## Polar metabolites and fatty acids in Streptococcus pyogenes 5448 (M1T1) cells in RPMI 1640

Strain 5448 is a well-studied invasive M1T1 isolate of Streptococcus pyogenes, the group A streptococcus. Cells pre-grown in brain heart infusion were incubated briefly in RPMI 1640 cell-culture medium, washed in cold saline, extracted and analysed as derivatized metabolites by targeted GC-MS/MS.

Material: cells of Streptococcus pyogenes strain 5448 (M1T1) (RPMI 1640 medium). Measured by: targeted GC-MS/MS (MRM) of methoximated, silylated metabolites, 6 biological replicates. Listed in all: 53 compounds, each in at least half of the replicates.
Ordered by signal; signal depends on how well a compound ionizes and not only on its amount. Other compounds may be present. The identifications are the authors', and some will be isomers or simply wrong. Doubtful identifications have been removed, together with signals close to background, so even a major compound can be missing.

Aspartic acid; Glutamic acid; Ornithine; 3-Phosphoglyceric acid; Glycine; Asparagine; Threonine; Palmitic acid; Adenine; Nicotinamide; Glycerol 3-phosphate; Stearic acid; Lactic acid; Uracil; Uridine; Dihydroxyacetone phosphate; Phosphoenolpyruvic acid; Glycerol; Proline; Adenosine; Serine; 2-Phosphoglyceric acid; Valine; Thymine; Phenylalanine.
Lysine; Alanine; Fumaric acid; Leucine; Ribose; Pyruvic acid; Myristic acid; Pantothenic acid; Oleic acid; Galactose; Palmitoleic acid; Lauric acid; Ribose 5-phosphate; Fructose; Succinic acid; Glucose; Methionine; Citric acid; Isoleucine; Tyrosine; Cysteine; 2-Oxoglutaric acid; Nicotinic acid; Carbamoylaspartic acid: found in 4 of 6; Ribulose 5-phosphate: found in 5 of 6.
Fructose 1-phosphate: found in 4 of 6; Mannose 6-phosphate; Malic acid.

Glycolytic intermediates such as 3-phosphoglyceric acid, dihydroxyacetone phosphate and phosphoenolpyruvate rank well above TCA-cycle acids like citrate, succinate and 2-oxoglutarate. This fits a fermentative lactic acid bacterium that lacks a complete TCA cycle.